**N-Methyllysine**

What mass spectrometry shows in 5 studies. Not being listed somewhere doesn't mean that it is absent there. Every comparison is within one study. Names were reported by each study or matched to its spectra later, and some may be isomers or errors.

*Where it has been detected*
* blood plasma (Bos taurus) | 1 study
* blood plasma (Capra hircus) | 1 study
* blood serum (Capra hircus) | 1 study
* hemolymph (Drosophila melanogaster) | 1 study
* blood serum (Homo sapiens) | 1 study